## Neutral lipid and sphingomyelin changes in mouse megakaryocytes after 7 days of thrombopoietin culture versus fresh isolation

Megakaryocytes were obtained either directly from fresh C57BL/6J mouse bone marrow, or after 7 days of culturing marrow cells with thrombopoietin and DMSO vehicle. Positive-ion shotgun lipidomics measured glycerolipids (DG, TG), cholesteryl esters (shown as SE 27:1 with the esterified fatty acid) and sphingomyelins, normalized to protein.

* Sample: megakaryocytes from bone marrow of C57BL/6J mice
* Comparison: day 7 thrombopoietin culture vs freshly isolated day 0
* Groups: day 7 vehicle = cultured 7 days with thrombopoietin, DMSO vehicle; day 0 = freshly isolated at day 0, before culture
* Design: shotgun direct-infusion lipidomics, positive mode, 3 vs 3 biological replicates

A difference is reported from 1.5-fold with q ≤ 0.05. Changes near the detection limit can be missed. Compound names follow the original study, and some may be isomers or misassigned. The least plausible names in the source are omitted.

Of 85 compounds compared, 71 were higher and 2 lower in “day 7 vehicle” than in “day 0”.

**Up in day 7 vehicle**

| Compound | Fold | Consistent replicates |
| --- | --- | --- |
| SE 27:1/20:3 | 160x | 3/3 |
| SE 27:1/18:0 | 81x | 3/3 |
| SE 27:1/22:4 | 32x | 3/3 |
| TG 58:5 | 31x | 3/3 |
| SE 27:1/22:5 | 30x | 3/3 |
| TG 60:7 | 20x | 2/2 |
| TG 62:9 | 17x | 3/3 |
| SE 27:1/20:5 | 16x | 3/3 |
| TG 60:6 | 15x | 3/3 |
| CE 20:4 | 15x | 3/3 |
| TG 60:10 | 14x | 3/3 |
| TG 58:7 | 14x | 3/3 |
| TG 56:4 | 14x | 3/3 |
| SE 27:1/14:0 | 13x | 3/3 |
| TG 54:2 | 11x | 3/3 |
| TG 58:6 | 11x | 3/3 |
| TG 58:8 | 11x | 3/3 |
| SE 27:1/16:0 | 9.3x | 3/3 |
| TG 58:9 | 9.2x | 3/3 |
| TG 52:1 | 8.8x | 3/3 |
| SE 27:1/18:1 | 8.8x | 3/3 |
| DG 16:1_18:1 | 8x | 3/3 |
| TG 56:6 | 7.6x | 3/3 |
| TG 56:7 | 7.6x | 3/3 |
| SE 27:1/18:3 | 7.3x | 3/3 |
| TG 54:3 | 7.2x | 3/3 |
| TG 54:4 | 7x | 3/3 |
| SM 42:1;O | 7x | 3/3 |
| TG 48:1 | 6.6x | 3/3 |
| TG 54:5 | 6.5x | 3/3 |
| TG 56:8 | 6.5x | 2/2 |
| TG 50:1 | 6.3x | 3/3 |
| DG 18:0_22:4 | 6.1x | 3/3 |
| TG 52:2 | 5.9x | 3/3 |
| DG 16:0_20:3 | 5.6x | 3/3 |
| DG 18:1_18:1 | 5.4x | 3/3 |
| DG 16:0_16:1 | 5.2x | 3/3 |
| SE 27:1/17:0 | 5.1x | 3/3 |
| DG 14:0_18:1 | 4.9x | 3/3 |
| SM 40:0;O | 4.9x | 3/3 |
| TG 54:6 | 4.5x | 3/3 |
| SE 27:1/16:1 | 4.5x | 3/3 |
| SE 27:1/22:1 | 4.4x | 3/3 |
| TG 50:0 | 4.1x | 3/3 |
| SE 27:1/18:2 | 4x | 3/3 |
| TG 52:4 | 4x | 3/3 |
| DG 16:1_16:1 | 4x | 3/3 |
| TG 50:3 | 3.9x | 3/3 |
| SE 27:1/15:0 | 3.7x | 3/3 |
| DG 18:0_18:0 | 3.7x | 3/3 |
| TG 48:2 | 3.7x | 3/3 |
| TG 52:3 | 3.7x | 3/3 |
| TG 50:2 | 3.6x | 3/3 |
| SE 27:1/20:2 | 3.5x | 2/2 |
| DG 18:0_20:4 | 3.4x | 3/3 |
| DG 18:0_18:1 | 3.3x | 3/3 |
| DG 16:0_18:1 | 2.9x | 3/3 |
| DG 18:1_20:4 | 2.8x | 3/3 |
| DG 14:0_16:0 | 2.6x | 2/2 |
| SM 30:1;O | 2.5x | 3/3 |
| SM 34:2;O | 2.4x | 3/3 |
| TG 48:0 | 2.4x | 3/3 |
| DG 16:0_22:4 | 2.3x | 3/3 |
| SM 43:2;O | 2.2x | 3/3 |
| DG 16:0_18:0 | 2.2x | 3/3 |
| DG 16:0_20:4 | 1.9x | 2/2 |
| SM 40:2;O | 1.8x | 3/3 |
| SM 42:2;O | 1.7x | 3/3 |
| SM 32:2;O | 1.6x | 3/3 |

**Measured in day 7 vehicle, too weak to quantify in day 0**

| Metabolite | Replicates detected |
| --- | --- |
| TG 60:8 | 3/3 |
| SE 27:1/24:1 | 3/3 |

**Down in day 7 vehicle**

| Metabolite | Fold | Consistent replicates |
| --- | --- | --- |
| SM 39:2;O | 1.6x | 3/3 |

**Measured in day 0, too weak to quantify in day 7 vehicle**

| Molecule | Replicates detected |
| --- | --- |
| SM 34:0;O | 3/3 |

Cholesteryl esters and triacylglycerols rise most, for example SE 27:1/20:3 (163x), SE 27:1/18:0 (81.5x), TG 58:5 (31x) and TG 60:7 (20x). Diacylglycerols and most sphingomyelins also increase, more modestly. Storage lipids can accumulate from lipids supplied in culture medium, so this comparison reflects culture conditions as well as megakaryocyte maturation.